== LPE 22:4 ==

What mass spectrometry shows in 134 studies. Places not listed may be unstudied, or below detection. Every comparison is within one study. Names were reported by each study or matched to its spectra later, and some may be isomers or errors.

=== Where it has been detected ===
- liver (Mus musculus); 12 studies
- blood serum (Mus musculus); 11 studies
- blood serum (Homo sapiens); 5 studies
- blood plasma (Homo sapiens); 5 studies
- heart (Mus musculus); 5 studies
- brain (Mus musculus); 5 studies
- hippocampus (Mus musculus); 3 studies
- blood plasma (Mus musculus); 3 studies
- blood plasma (Bos taurus); 2 studies
- platelets (Homo sapiens); 2 studies
- AGS cells (Homo sapiens); 2 studies
- gastrocnemius muscle (Mus musculus); 2 studies
- colon (Mus musculus); 2 studies
- blood serum (Rattus norvegicus); 2 studies
- blood serum (Sus scrofa); 2 studies
- skin (Ahaetulla prasina); 1 study
- skin (Anas platyrhynchos); 1 study
- liver (Aquarana catesbeiana); 1 study
- liver (Bos grunniens); 1 study
- MDBK cells (Bos taurus); 1 study
- ovary (Canis lupus familiaris); 1 study
- liver (Capra hircus); 1 study
- ovary (Capra hircus); 1 study
- uterus (Capra hircus); 1 study
- antler tip mesenchyme (Cervus nippon); 1 study
- visceral mass (Corbicula fluminea); 1 study
- hindgut (Cyprinus carpio); 1 study
- hindgut (Cyprinus carpio with Aeromonas hydrophila); 1 study
- blood plasma (Gallus gallus); 1 study
- blood plasma (Gallus gallus with Mycoplasma synoviae); 1 study
- cecum (Gallus gallus); 1 study
- liver (Gallus gallus); 1 study
- liver (Homo sapiens); 1 study
- HCCLM3 cells (Homo sapiens); 1 study
- myometrium (Homo sapiens); 1 study
- colorectal tumor (Homo sapiens); 1 study
- HEK293T cells (Homo sapiens); 1 study
- heart left ventricle (Homo sapiens); 1 study
- HK-2 cells (Homo sapiens); 1 study
- DLD-1 cells (Homo sapiens); 1 study
- HEK293 cells (Homo sapiens); 1 study
- endometrial cancer cells (Homo sapiens); 1 study
- left atrial appendage (Homo sapiens); 1 study
- skin fibroblasts (Homo sapiens); 1 study
- breast milk (Homo sapiens); 1 study
- AGS cells (Homo sapiens with Helicobacter pylori); 1 study
- AGS cells (Homo sapiens with Helicobacter pylori with Latilactobacillus sakei); 1 study
- activated T cells (Homo sapiens); 1 study
- H9 embryonic stem cells (Homo sapiens); 1 study
- colorectum (Homo sapiens); 1 study
- corpus callosum (Homo sapiens); 1 study
- breast cancer cell lines (Homo sapiens); 1 study
- anterior insular cortex (Macaca fascicularis); 1 study
- parietal cortex (Macaca fascicularis); 1 study
- primary visual cortex (Macaca fascicularis); 1 study
- colon (Macaca fascicularis); 1 study
- intestinal contents (Micropterus salmoides); 1 study
- cerebral cortex (Mus musculus); 1 study
- glioblastoma (Mus musculus); 1 study
- bone marrow-derived dendritic cells (Mus musculus); 1 study
- striatum (Mus musculus); 1 study
- chondrocytes (Mus musculus); 1 study
- cancer-associated adipocytes (Mus musculus); 1 study
- oral squamous cell carcinoma (Mus musculus); 1 study
- heart left ventricle (Mus musculus); 1 study
- hepatocellular carcinoma (Mus musculus); 1 study
- medial prefrontal cortex (Mus musculus); 1 study
- BV-2 cells (Mus musculus); 1 study
- frontal lobe (Mus musculus); 1 study
- skin wound (Mus musculus); 1 study
- skeletal muscle (Mus musculus); 1 study
- MC3T3-E1 cells (Mus musculus); 1 study
- intestine (Mus musculus); 1 study
- liver tumor (Mus musculus); 1 study
- colorectal tumor (Mus musculus); 1 study
- subcutaneous adipose tissue (Mus musculus); 1 study
- NIH-3T3 cells (Mus musculus); 1 study
- forebrain (Mus musculus with Toxoplasma gondii); 1 study
- brown adipose tissue (Mus musculus); 1 study
- kidney (Mus musculus); 1 study
- macrophages (Mus musculus); 1 study
- bone marrow stromal cells (Mus musculus); 1 study
- longissimus dorsi muscle (Oryctolagus cuniculus); 1 study
- abdominal aorta (Oryctolagus cuniculus); 1 study
- skeletal muscle satellite cells (Ovis aries); 1 study
- longissimus dorsi muscle (Ovis aries); 1 study
- esophagus (Rattus norvegicus); 1 study
- blood plasma (Rattus norvegicus); 1 study
- myocardium (Rattus norvegicus); 1 study
- liver (Rattus norvegicus); 1 study
- CTX TNA2 cells (Rattus norvegicus); 1 study
- biceps femoris muscle (Sus scrofa); 1 study
- blood plasma (Sus scrofa); 1 study
- abdominal subcutaneous adipose tissue (Sus scrofa); 1 study
- perivascular adipose tissue (Sus scrofa); 1 study
- bone marrow adipose tissue (Sus scrofa); 1 study
- mesenteric adipose tissue (Sus scrofa); 1 study
- epicardial adipose tissue (Sus scrofa); 1 study
- omental adipose tissue (Sus scrofa); 1 study
- subcutaneous adipose tissue (Sus scrofa); 1 study
- intermuscular adipose tissue (Sus scrofa); 1 study
- mammary adipose tissue (Sus scrofa); 1 study
- pericardial adipose tissue (Sus scrofa); 1 study
- perirenal adipose tissue (Sus scrofa); 1 study
- spleen-associated adipose tissue (Sus scrofa); 1 study
- blubber (Tursiops truncatus); 1 study

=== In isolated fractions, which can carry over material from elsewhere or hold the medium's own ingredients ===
- gastric cancer organoids, culture medium (Homo sapiens); 1 study
- brain, synaptic junctions (Mus musculus); 1 study

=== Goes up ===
- citrate blood plasma from adults; critical vs non-critical COVID-19: 2.7x (n=18)
- human blood serum from fasting adults; type 2 diabetes vs healthy: 1.6x (n=20)

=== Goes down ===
- biceps femoris muscle of 75-day-old Hezuo pigs; cold exposure (-15 °C, 5 days) vs room temperature (23 °C): 2.6x (n=6)
- lower esophagus of male Wistar rats; surgically induced reflux esophagitis vs sham surgery, both given saline: 1.6x (n=6)
- liver grafts of male Lewis rats used in orthotopic liver transplantation; 7 days after transplantation vs before transplantation, control-diet grafts: 4x (n=6)
- skin of female Yulin black duck embryos; embryonic day 27 vs embryonic day 21: 1.9x (n=6)

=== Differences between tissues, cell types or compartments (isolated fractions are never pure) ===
- Sus scrofa; epicardial vs abdominal subcutaneous adipose tissue, wild type: 8.3x higher (n=3)